# Targeted leaf metabolites in wheat (Triticum aestivum cv. Alixan) across rhamnolipid treatment, Zymoseptoria tritici inoculation and time

Wheat plants were sprayed with either a mock solution or a synthetic mono-rhamnolipid. This compound, dodecanoyl rhamnopyranoside, is a surfactant glycolipid modelled on those made by Pseudomonas, applied at 500 mg/L. Two days later half the plants were inoculated with the Septoria tritici blotch fungus Zymoseptoria tritici, and third leaves were sampled 2, 5 and 15 days after spraying. Day 15 precedes the fungus's switch from symptomless to necrotrophic growth.

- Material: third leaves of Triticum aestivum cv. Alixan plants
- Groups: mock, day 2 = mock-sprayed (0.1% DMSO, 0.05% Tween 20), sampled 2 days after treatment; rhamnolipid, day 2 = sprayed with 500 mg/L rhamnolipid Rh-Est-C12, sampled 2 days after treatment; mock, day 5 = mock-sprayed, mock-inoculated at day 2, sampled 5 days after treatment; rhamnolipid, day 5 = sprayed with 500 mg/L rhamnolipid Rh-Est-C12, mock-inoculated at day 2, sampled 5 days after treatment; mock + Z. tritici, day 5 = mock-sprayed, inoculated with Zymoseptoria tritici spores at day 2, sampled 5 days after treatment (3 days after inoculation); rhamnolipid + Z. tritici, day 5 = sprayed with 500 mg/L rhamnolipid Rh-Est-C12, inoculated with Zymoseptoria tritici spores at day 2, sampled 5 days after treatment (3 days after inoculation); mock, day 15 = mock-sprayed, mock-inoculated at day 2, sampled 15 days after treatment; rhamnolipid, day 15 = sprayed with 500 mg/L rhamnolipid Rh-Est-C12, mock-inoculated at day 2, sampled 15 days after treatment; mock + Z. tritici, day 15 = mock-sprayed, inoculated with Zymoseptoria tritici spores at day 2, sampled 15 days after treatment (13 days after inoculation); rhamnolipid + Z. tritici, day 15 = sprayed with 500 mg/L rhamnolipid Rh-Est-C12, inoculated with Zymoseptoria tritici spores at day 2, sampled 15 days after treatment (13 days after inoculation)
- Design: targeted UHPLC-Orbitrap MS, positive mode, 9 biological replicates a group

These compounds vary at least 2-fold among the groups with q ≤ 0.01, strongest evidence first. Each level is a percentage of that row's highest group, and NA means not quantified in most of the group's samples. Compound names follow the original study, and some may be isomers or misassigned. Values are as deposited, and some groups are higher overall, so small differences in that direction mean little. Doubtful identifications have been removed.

| name | mock, day 2 | rhamnolipid, day 2 | mock, day 5 | rhamnolipid, day 5 | mock + Z. tritici, day 5 | rhamnolipid + Z. tritici, day 5 | mock, day 15 | rhamnolipid, day 15 | mock + Z. tritici, day 15 | rhamnolipid + Z. tritici, day 15 |
| --- | --- | --- | --- | --- | --- | --- | --- | --- | --- | --- |
| Methylpipecolic acid | <1 | <1 | <1 | <1 | 4 | 2 | <1 | <1 | 58 | 100 |
| Feruloylagmatine | 2 | 3 | <1 | <1 | 100 | 47 | 2 | 1 | 5 | 4 |
| p-Coumaroylputrescine | 4 | 10 | 1 | 4 | 3 | <1 | 10 | <1 | 100 | 41 |
| 10-OPDA | 7 | 8 | 100 | 23 | 49 | 2 | 9 | 1 | 5 | 2 |
| Asparagine | 100 | 25 | 6 | 13 | 77 | 11 | 9 | 12 | 17 | 11 |
| Isoleucine | 26 | 10 | 31 | 49 | 78 | 12 | 56 | 64 | 100 | 85 |
| N-Caffeoylputrescine | 4 | 10 | <1 | 7 | 18 | 5 | 13 | 8 | 100 | 69 |
| Abscisic acid glucose ester | 21 | 16 | 15 | 23 | 23 | 16 | 100 | 46 | 45 | 53 |
| Tryptophan | 36 | 10 | 32 | 56 | 65 | 14 | 40 | 42 | 82 | 100 |
| Glutamine | 35 | 42 | 16 | 28 | 48 | 100 | 14 | 13 | 74 | 86 |
| Aspartic acid | 79 | 100 | 34 | 65 | 46 | 92 | 14 | 17 | 22 | 26 |
| Feruloylputrescine | 9 | 38 | 6 | 19 | 100 | 17 | 27 | 9 | 64 | 49 |
| Histidine | 12 | 6 | 14 | 24 | 100 | 17 | 10 | 9 | 58 | 81 |
| N-Feruloylcadaverine | 21 | 9 | 100 | 82 | 45 | 9 | 41 | 8 | 23 | 39 |
| Valine | 51 | 66 | 45 | 100 | 33 | 66 | 49 | 20 | 29 | 23 |
| Salicylic acid | 31 | 23 | 31 | 41 | 27 | 16 | 40 | 55 | 100 | 71 |
| Glutamic acid | 100 | 94 | 52 | 73 | 63 | 88 | 40 | 56 | 44 | 31 |
| Tricin | 36 | 59 | 89 | 75 | 49 | 43 | 100 | 55 | 72 | 48 |
| Hydroxyproline | 69 | 51 | 69 | 100 | 58 | 48 | 33 | 35 | 54 | 74 |
| 4-Hydroxycinnamoylagmatine | 46 | 45 | 16 | 48 | 100 | 60 | 35 | 28 | 62 | 32 |

Feruloylagmatine peaks sharply in mock-sprayed inoculated leaves at day 5 and reaches about half that level in rhamnolipid-sprayed inoculated leaves. Methylpipecolic acid and the caffeoyl- and p-coumaroylputrescine conjugates peak in inoculated leaves at day 15. The jasmonate precursor 10-OPDA is highest in uninoculated mock leaves at day 5 and barely detected in rhamnolipid-sprayed inoculated leaves.